# Metabolites of uninfected Ixodes scapularis ISE6 tick cells after 1 h in modified L15C medium (1 to 237 of 475)

ISE6 is an embryonic cell line from the black-legged tick Ixodes scapularis, the vector of the Lyme disease spirochete. These uninfected cells were moved from their regular L15C-based growth medium into a modified L15C medium and harvested as cell pellets 1 h later. They are the baseline for cells exposed to tick-borne bacteria, studied in work on how ticks sense microbes through the immune deficiency (IMD) pathway.

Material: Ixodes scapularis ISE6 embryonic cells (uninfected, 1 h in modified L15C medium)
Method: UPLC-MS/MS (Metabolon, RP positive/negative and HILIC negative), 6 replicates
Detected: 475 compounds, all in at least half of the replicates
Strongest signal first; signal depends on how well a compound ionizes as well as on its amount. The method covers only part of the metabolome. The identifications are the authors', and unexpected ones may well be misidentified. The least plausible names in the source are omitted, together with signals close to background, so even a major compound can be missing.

rank	metabolite
1	Proline
2	Glutamic acid
3	Betaine
4	Glutamine
5	Arginine
6	Phenylalanine
7	4-Guanidinobutanoic acid
8	Threonine
9	Methionine
10	Valine
11	Alanine
12	Isoleucine
13	Asparagine
14	Leucine
15	Carnitine
16	Choline
17	Glutathione
18	Serine
19	Oleic acid or Vaccenic acid
20	Glycerophosphoethanolamine
21	PC 18:0_18:1
22	PC 18:1_18:1
23	Creatine
24	Malic acid
25	Lysine
26	Phosphocholine
27	Aspartic acid
28	AMP
29	CAR 2:0
30	Glycerophosphocholine
31	CAR 3:0
32	PC 16:0_18:1
33	Deoxycarnitine
34	Nicotinic acid
35	PE 18:1_18:1
36	Phosphate
37	Stearic acid
38	Glycine
39	2-Oxoglutaric acid
40	SM 38:2;O2 (tentative)
41	SM 36:0;O2 (tentative)
42	Pyroglutamine (tentative)
43	myo-Inositol
44	SM 38:0;O2 (tentative)
45	PE 18:0_18:1
46	Cer 18:0;O2/18:0 (tentative)
47	PE P-18:0/18:2 (tentative)
48	Succinic acid
49	Palmitic acid
50	SM 18:0;O2/16:0 (tentative)
51	Cer 18:0;O2/16:0
52	PS 18:0_18:1
53	SM 18:1;O2/22:1 or SM 18:2;O2/22:0 or SM 16:1;O2/24:1 (tentative)
54	Cer 18:1;O2/18:0 (tentative)
55	Cer 38:1;O2 (tentative)
56	Glucose
57	Cytidine
58	Tyrosine
59	Cysteine
60	PC 18:1_18:2 (tentative)
61	Hydroxyproline
62	SPB 20:1;O2 (tentative)
63	Tryptophan
64	SM 34:1;O2
65	PE P-18:0/18:1
66	SM 38:1;O2 (tentative)
67	Cer 18:1;O2/16:0
68	Phosphoserine
69	Histidine
70	3-Hydroxy-3-methylglutaric acid
71	SM 18:1;O2/18:1 or SM 18:2;O2/18:0
72	SM 18:0;O2/22:0 (tentative)
73	PI 18:0_18:1 (tentative)
74	SM 18:1;O2/22:0 (tentative)
75	N-Acetylglucosamine or N-Acetylgalactosamine
76	PS 18:1_18:1
77	Guanidoacetic acid
78	Creatinine
79	PC 16:0_16:1 (tentative)
80	PE 16:0_18:1
81	Pantothenic acid
82	PE 18:1_18:2 (tentative)
83	Imidazoleacetic acid
84	Fumaric acid
85	Uridine
86	Methionine sulfoxide
87	SM 18:1;O2/18:0
88	Cholesterol
89	Spermidine
90	Linoleic acid
91	gamma-Glu-Cys
92	5-Aminopentanoic acid
93	PE 16:0_18:2
94	Cer 18:2;O2/18:0 (tentative)
95	PI 18:1_18:1
96	Adenine
97	3-Methylhistidine
98	3-Methyl-2-oxovaleric acid
99	Glutathione disulfide
100	3-Amino-2-piperidone
101	PE P-18:0/20:4 (tentative)
102	gamma-Glu-Thr
103	UDP-glucuronic acid
104	N6,N6,N6-Trimethyllysine
105	Palmitoleic acid
106	Cytosine
107	Argininosuccinic acid
108	EPA
109	Sphinganine
110	gamma-Glu-Val
111	beta-Alanine
112	Pyroglutamic acid
113	Lactic acid
114	LPE P-18:1 (tentative)
115	PE 18:0_20:4
116	5'-Methylthioadenosine
117	LPE 18:1
118	PE 18:1_20:4 (tentative)
119	Pipecolic acid
120	Ketoleucine
121	LPC 18:1
122	Fructoselysine
123	1-Methylhistidine
124	Pro-Hyp
125	gamma-Glu-Ala
126	Agmatine
127	Pyridoxal
128	CAR 5:0
129	Phosphoethanolamine
130	LPE 18:0
131	PC P-16:0/18:1 (tentative)
132	Hypotaurine
133	Ergothioneine
134	PC 16:0_18:3 (tentative)
135	LPC 18:0
136	Myristic acid
137	Adenosine
138	SM 18:2;O2/16:0 or SM 18:1;O2/16:1 (tentative)
139	LPE P-18:0 (tentative)
140	3-Methyl-2-oxobutanoic acid
141	PC 18:0_18:0
142	LPC 16:0
143	FA 18:3
144	Galactose 1-phosphate
145	Erythronic acid (tentative)
146	CAR 18:1
147	3-Aminoisobutyric acid
148	PC 18:0_20:4
149	PC 16:0_20:4
150	Cys-Gly
151	PE 16:0_20:4 (tentative)
152	Pyruvic acid
153	PI 16:0_18:1 (tentative)
154	Sulfate (tentative)
155	SM 18:1;O2/24:1 or SM 18:2;O2/24:0 (tentative)
156	S-(1,2-Dicarboxyethyl)glutathione
157	Arachidic acid
158	Sucrose
159	gamma-Glu-Met
160	CAR 4:0;OH
161	SPB 16:0;O2 (tentative)
162	SM 33:1;O2 (tentative)
163	N-Acetylserine
164	CAR 4:0
165	Sphingosine
166	CDP-choline
167	FA 17:1
168	S-Adenosylmethionine
169	Guanosine
170	1-Pyrroline-5-carboxylic acid
171	CAR 18:0
172	Pentadecanoic acid
173	Cystathionine
174	PC 18:1_22:6 (tentative)
175	SM 18:1;O2/14:0 or SM 16:1;O2/16:0 (tentative)
176	Threonic acid
177	SM 35:1;O2
178	N-Acetylglucosaminylasparagine
179	N-Monomethylarginine
180	Citrulline
181	Heptadecanoic acid
182	Cer 40:2;O2 (tentative)
183	dAMP
184	PE P-16:0/18:1 (tentative)
185	Kynurenine
186	3-Dehydrosphinganine
187	Pyridoxamine
188	LacCer 18:1;O2/16:0
189	gamma-Glu-Gly
190	FA 20:3
191	Pyridoxamine 5'-phosphate
192	DOPA
193	epsilon-(gamma-Glutamyl)lysine
194	1-Methyladenosine
195	PC P-16:0/18:2 (tentative)
196	LPE 16:0
197	PE 18:2_18:2 (tentative)
198	gamma-Glu-Ser
199	Dimethylglycine
200	Docosahexaenoic acid
201	gamma-Glu-Glu
202	Acetylcholine
203	LPI 18:0
204	4-Aminobenzoic acid
205	Glyceric acid
206	PC 14:0_20:4 (tentative)
207	CMP
208	NAD+
209	Adenylosuccinic acid
210	Dihydroxyacetone phosphate
211	PC 14:0_16:0
212	Glucose 6-phosphate
213	Nicotinamide
214	N-Acetylneuraminic acid
215	Ornithine
216	MG 18:1
217	SM 41:2;O2 (tentative)
218	PE P-16:0/20:4 (tentative)
219	N6-Carboxymethyllysine
220	Inositol 1-phosphate
221	7-Methylguanine
222	Deoxycytidine
223	SM 18:0;O2/14:0 (tentative)
224	Biotin
225	Stearidonic acid
226	PE P-16:0/18:2 (tentative)
227	GMP
228	LPS 18:0 (tentative)
229	N6,N6-Dimethyladenosine
230	N-Acetylisoputreanine
231	PC P-16:0/16:1 (tentative)
232	Glutaric acid
233	Mannose
234	Pro-Gly
235	HexCer 18:1;O2/16:0
236	Sphingadienine
237	2'-CMP or 3'-CMP

Free amino acids lead the list, with proline highest, followed by glutamate, betaine and glutamine. Sphingomyelin annotations should be read with care, because arthropods make mainly ceramide phosphoethanolamine, which can share a formula with sphingomyelin, and the serum lipoprotein in the culture medium is another possible source.